## Chenodeoxycholic acid 3-sulfate

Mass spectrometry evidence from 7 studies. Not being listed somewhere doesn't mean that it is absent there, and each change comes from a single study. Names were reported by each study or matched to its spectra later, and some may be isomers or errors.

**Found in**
- blood plasma (Homo sapiens)  3 studies
- feces (Homo sapiens)  1 study
- blood serum (Homo sapiens)  1 study
- feces (Mus musculus)  1 study
- bile (Mus musculus)  1 study
- ileal contents (Rattus norvegicus)  1 study

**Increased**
- NAFLD-inducing high-fat diet vs normal diet, in feces of mice: 4.6-fold (n=6)